Polar metabolites in Schizosaccharomyces pombe at 2.2 mM glucose versus 111 mM glucose

Fission yeast was grown in EMM2 minimal medium containing 0.04% (2.2 mM) glucose, a level at which cell division becomes stochastic. It was compared with standard 2% (111 mM) glucose. Metabolites were measured by hydrophilic-interaction LC-MS and identified against standards.

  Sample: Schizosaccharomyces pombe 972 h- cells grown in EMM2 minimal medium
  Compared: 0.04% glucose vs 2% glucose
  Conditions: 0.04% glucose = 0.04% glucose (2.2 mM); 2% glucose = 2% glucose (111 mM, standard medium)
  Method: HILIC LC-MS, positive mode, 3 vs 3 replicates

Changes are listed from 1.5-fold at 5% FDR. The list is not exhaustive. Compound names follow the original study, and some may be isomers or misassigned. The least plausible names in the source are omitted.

Of 22 compounds compared, 12 were higher and 5 lower in “0.04% glucose” than in “2% glucose”.

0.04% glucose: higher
Ergothioneine: 71-fold; S-Adenosylmethionine: 7-fold; Hercynine: 5.9-fold; Methylguanosine: 5.3-fold; Dimethylhistidine: 4.6-fold; Methylhistidine: 4.5-fold; Methyladenosine: 4.4-fold; Ferrichrome: 4-fold; Trimethyllysine: 3.6-fold; Dimethylarginine: 3.2-fold; Dimethyllysine: 2-fold; Dimethylguanosine: 1.7-fold.

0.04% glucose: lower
S-Adenosylhomocysteine: 7-fold; Biotin: 4.6-fold; Adenosine: 3.4-fold; Glycerophosphocholine: 2.1-fold; ATP: 1.6-fold.

Ergothioneine shows by far the largest increase, accompanied by hercynine, S-adenosylmethionine and methylated histidine, lysine, arginine, adenosine and guanosine. S-adenosylhomocysteine, biotin and adenosine are lower. ATP changes only slightly.